**Cheese volatiles after 24 days of ripening with and without Debaryomyces hansenii in the community**

A model smear-ripened cheese was made from pasteurized cow's milk with a defined community of lactic starter, three yeasts and five surface bacteria. In one version the yeast Debaryomyces hansenii, a salt-tolerant species common on cheese rinds, was left out, and the volatiles of that cheese were compared with those of the complete community after 24 days at 14 °C using purge-and-trap GC-MS.

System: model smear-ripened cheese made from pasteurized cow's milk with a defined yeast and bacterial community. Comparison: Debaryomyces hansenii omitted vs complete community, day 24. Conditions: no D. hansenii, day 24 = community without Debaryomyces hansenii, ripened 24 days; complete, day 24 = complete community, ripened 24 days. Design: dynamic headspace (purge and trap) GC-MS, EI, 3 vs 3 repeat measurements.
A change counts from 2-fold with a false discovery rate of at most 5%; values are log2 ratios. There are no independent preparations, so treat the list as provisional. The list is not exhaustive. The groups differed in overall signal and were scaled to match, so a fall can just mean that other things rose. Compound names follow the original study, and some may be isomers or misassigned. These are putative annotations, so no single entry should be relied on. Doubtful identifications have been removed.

Of 34 compounds tested, 4 were higher and 6 lower in “no D. hansenii, day 24” than in “complete, day 24”.

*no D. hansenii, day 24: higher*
  2-Butanol | +4.1, 3/3 agree
  2-Pentanone | +1.6, 3/3 agree
  Isovaleraldehyde | +1.4, 3/3 agree

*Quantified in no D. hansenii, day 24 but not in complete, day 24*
  3-Methyl-2-pentanone | 3/3 replicates

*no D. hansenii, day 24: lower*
  Ethyl hexanoate | -2.4, 2/2 agree
  Isobutyl acetate | -2.2, 3/3 agree
  Ethanol | -2.1, 3/3 agree
  2-Methylbutyl acetate | -2.1, 3/3 agree
  Pentyl propionate | -1.5, 3/3 agree
  2-Methyl-1-butanol | -1.2, 3/3 agree

Ethanol fell along with several esters (isobutyl acetate, 2-methylbutyl acetate, ethyl hexanoate, pentyl propionate), consistent with losing a yeast that contributes fermentation alcohols and esters, while 2-butanol and 2-pentanone rose. Replicate basins share one batch of milk and inoculum, so they are repeat measurements rather than independent batches.